Polar metabolites and lipids in liver of rats fed a normal diet (HILIC, positive ion mode)

Livers from rats on a standard chow diet served as the reference group in a study of a high-fat diet and the probiotic candidate Pediococcus acidilactici YH-15. Extracts were analysed by hydrophilic interaction LC-MS in positive ion mode, which favours amines, acylcarnitines and choline-containing lipids.

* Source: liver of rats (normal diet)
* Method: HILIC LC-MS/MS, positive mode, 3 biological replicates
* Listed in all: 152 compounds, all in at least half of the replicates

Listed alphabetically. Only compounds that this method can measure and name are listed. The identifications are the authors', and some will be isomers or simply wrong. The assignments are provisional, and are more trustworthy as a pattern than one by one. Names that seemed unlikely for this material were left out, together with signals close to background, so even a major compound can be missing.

* 1-Methylhistamine
* 1-Methylhistidine
* 1-Methylnicotinamide
* 3-Methylglutarylcarnitine
* 3-Methylhistidine
* 4-Guanidinobutanoic acid
* 5'-Methylthioadenosine
* 7-Methylguanine
* Adenine
* ADMA
* ADP-ribose
* Ala-Arg
* Ala-Leu
* Ala-Pro
* Ala-Thr
* AMP
* Anserine
* Arg-Asn
* Arg-Asp
* Arg-Gly
* Arg-Met
* Arg-Phe
* Arg-Pro
* Arg-Tyr
* Arg-Val
* Arginine
* Asn-Gly
* Asp-Gly
* Aspartic acid
* Betaine
* CAR 10:0
* CAR 12:0
* CAR 14:0
* CAR 14:1
* CAR 16:0
* CAR 16:1
* CAR 18:1
* CAR 18:2
* CAR 2:0
* CAR 3:0
* CAR 4:0
* CAR 4:0;OH
* CAR 5:0
* CAR 6:0
* CAR 8:0
* Carnitine
* Carnosine
* CDP-choline
* Choline
* CMP
* Cystathionine
* Cysteine-glutathione disulfide
* Cytidine
* Cytosine
* Dephospho-CoA
* Dimethylglycine
* Ergothioneine
* FAD
* FMN
* Glu-Leu
* Glutarylcarnitine
* Glutathione
* Gly-Pro
* Glycerophosphocholine
* Glycine
* GMP
* Guanidoacetic acid
* Guanine
* Histamine
* Histidine
* Imidazoleacetic acid
* Inosine
* Kynurenine
* Leu-Ala
* Leucine
* LPC 14:0
* LPC 15:0
* LPC 16:0
* LPC 16:1
* LPC 18:0
* LPC 18:1
* LPC 18:2
* LPC 20:4
* LPC 22:6
* LPC O-16:0
* LPE 16:0
* LPE 16:1
* LPE P-16:0
* LPI 18:0
* LPI 18:1
* Lysine
* Methionine
* Methylimidazoleacetic acid
* N-Acetylarginine
* N-Monomethylarginine
* N1-Methyl-2-pyridone-5-carboxamide
* N2,N2-Dimethylguanosine
* N6,N6,N6-Trimethyllysine
* N6-Methyladenosine
* N6-Methyllysine
* Nicotinamide riboside
* Nicotinic acid
* Ornithine
* PA 16:0_22:6
* Pantetheine 4'-phosphate
* PC 14:0_16:0
* PC 14:0_16:1
* PC 16:0_16:0
* PC 16:0_20:5
* PC 16:1_16:1
* PC 35:2
* PC 35:4
* PC 37:6
* PC O-16:0/18:1
* PC O-16:0/22:6
* PC O-18:1_20:4
* PC O-18:1_22:6
* PE 16:0_22:6
* PE 18:0_18:2
* PE 18:1_22:6
* PE 34:2
* PE P-36:4
* Phenylalanine
* Phosphate
* Phosphocholine
* Phosphoethanolamine
* Pro-Hyp
* Pyridoxamine 5'-phosphate
* Riboflavin
* S-Adenosylhomocysteine
* S-Adenosylmethionine
* Saccharopine
* Serotonin
* SM 18:1;O2/18:0
* SM 18:1;O2/20:0
* SM 18:1;O2/22:0
* SM 18:1;O2/24:1
* SM 34:1;O2
* SPB 18:0;O2
* Sphingosine
* Taurodeoxycholic acid
* Thiamine
* Thiamine monophosphate
* Thiamine pyrophosphate
* Threonine
* Trimethylamine N-oxide
* Tryptophan
* Tyrosine
* UDP
* UMP
* Uridine
* Urocanic acid

A series of acylcarnitines, from acetylcarnitine to long-chain species, reflects fatty acid transport into mitochondria for oxidation. The methionine cycle is represented by S-adenosylmethionine and S-adenosylhomocysteine, and the transsulfuration pathway by cystathionine. Phosphatidylcholines, lysophosphatidylcholines and sphingomyelins make up much of the lipid content detected.